Metabolites in human IOBA-NHC conjunctival epithelial cells after 24 h at 380 versus 280 mOsm (positive-ion LC-MS)

This experiment exposed IOBA-NHC cells, a spontaneously immortalized normal human conjunctival epithelial line, to hypertonic conditions like those in dry eye tears. Cells spent 24 hours in serum-free keratinocyte medium at its native osmolarity or raised with sodium chloride to about 380 mOsm/l. Methanol extracts were measured by reversed-phase LC-MS in positive-ion mode, and the comparison covers a modest panel of identified metabolites.

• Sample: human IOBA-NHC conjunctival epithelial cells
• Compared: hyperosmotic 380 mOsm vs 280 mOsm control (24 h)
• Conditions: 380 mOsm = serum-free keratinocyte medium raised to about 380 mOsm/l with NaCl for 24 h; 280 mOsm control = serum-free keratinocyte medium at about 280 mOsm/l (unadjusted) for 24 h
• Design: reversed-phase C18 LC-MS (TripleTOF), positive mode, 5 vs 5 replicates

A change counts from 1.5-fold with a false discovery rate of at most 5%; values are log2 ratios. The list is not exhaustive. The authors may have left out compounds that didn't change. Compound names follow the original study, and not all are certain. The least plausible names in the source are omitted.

Of 14 compounds tested, 2 were higher and none lower in “380 mOsm” than in “280 mOsm control”.

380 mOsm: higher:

| Name | Log2 ratio | Consistent replicates |
| --- | --- | --- |
| Glycerophosphocholine | +2.3 | 5/5 |
| Carnitine | +0.9 | 5/5 |

Glycerophosphocholine shows the largest increase, and carnitine also rises. Both are well-known organic osmolytes that cells build up under hypertonic stress, glycerophosphocholine notably so in kidney medulla. Only a small set of identified compounds was compared.